## TG 15:0_18:1_18:2

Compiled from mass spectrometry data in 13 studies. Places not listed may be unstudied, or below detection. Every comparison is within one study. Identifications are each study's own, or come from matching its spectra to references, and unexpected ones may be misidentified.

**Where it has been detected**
- liver (Mus musculus); 4 studies
- blood plasma (Mus musculus); 3 studies
- blood plasma (Homo sapiens); 2 studies
- kidney marrow (Danio rerio); 1 study
- cultured cells (Emiliania huxleyi); 1 study
- breast milk (Homo sapiens); 1 study
- gingiva (Homo sapiens); 1 study
- backfat (Sus scrofa); 1 study

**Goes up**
- 30% DDGS diet vs control diet [backfat of finishing pigs]: 1.7× (n=6)
- methionine-choline deficient diet vs control diet [liver of mice]: 1.8× (n=6)